## Metabolites detected in healthy human EDTA plasma by negative-mode reversed-phase LC-MS

Peripheral venous blood from healthy volunteers without vascular malformations or metabolic syndrome was collected in the morning into EDTA. The plasma was profiled by untargeted reversed-phase liquid chromatography with high-resolution tandem mass spectrometry in negative ionization mode. These volunteers served as the control group in a study of people with extracranial arteriovenous malformations. Negative mode favours acidic compounds such as organic acids, fatty acids and sulfated conjugates.

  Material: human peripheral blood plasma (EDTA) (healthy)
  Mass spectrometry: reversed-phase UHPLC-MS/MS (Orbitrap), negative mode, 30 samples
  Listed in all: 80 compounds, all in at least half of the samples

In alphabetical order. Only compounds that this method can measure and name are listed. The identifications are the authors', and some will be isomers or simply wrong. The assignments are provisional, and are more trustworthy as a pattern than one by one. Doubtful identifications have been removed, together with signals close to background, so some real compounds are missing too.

  1,5-Anhydroglucitol
  1,7-Dimethyluric acid
  13-HODE
  3-Hydroxy-3-methylglutaric acid
  3-Hydroxybutyric acid
  3-Hydroxydecanoic acid
  3-Methyl-2-oxovaleric acid
  4-Pyridoxic acid
  5-Hydroxyindoleacetic acid
  9,10-DiHOME
  9-HODE
  Adrenic acid
  alpha-Linolenic acid
  alpha-Tocopherol
  Androsterone sulfate
  Arachidonic acid
  Arginine
  Aspartic acid
  Azelaic acid
  Benzoic acid
  Bilirubin
  Biliverdin
  Capric acid
  Caproic acid
  Cholesterol sulfate
  Citric acid
  CMPF
  Cortisol
  Creatinine
  Dehydroepiandrosterone sulfate
  Deoxycholic acid
  Docosahexaenoic acid
  Docosapentaenoic acid
  Dodecanedioic acid
  EPA
  gamma-Glu-Leu
  Glyceric acid
  Glycine
  Glycolic acid
  Hexadecanedioic acid
  Hippuric acid
  Hydroxyisocaproic acid
  Hydroxyphenyllactic acid
  Indole-3-acetic acid
  Indolelactic acid
  Indoxyl sulfate
  Inosine
  Lactic acid
  Lauric acid
  Leucine
  LPC 18:2
  Lysine
  Malic acid
  Methionine
  Myristoleic acid
  N-Acetyltryptophan
  Octadecanedioic acid
  Ornithine
  p-Cresol sulfate
  Palmitic acid
  Pantothenic acid
  Phenylacetic acid
  Phenylacetylglutamine
  Phenylalanine
  Pipecolic acid
  Protocatechuic acid
  Pseudouridine
  Pyruvic acid
  Sebacic acid
  Serine
  Tetradecanedioic acid
  Theophylline
  Threonic acid
  Threonine
  Tryptophan
  Tyrosine
  Uric acid
  Uridine
  Ursodeoxycholic acid
  Valine

The list is dominated by free fatty acids and their oxidized derivatives (HODEs, DiHOME), dicarboxylic acids, amino acids and organic acids from central metabolism. It also includes gut microbial co-metabolites such as indoxyl sulfate, p-cresol sulfate, hippuric acid and phenylacetylglutamine, along with sulfated steroids and bile acids. Diet-derived compounds such as the caffeine metabolites theophylline and 1,7-dimethyluric acid and the furan fatty acid metabolite CMPF reflect what the donors ate.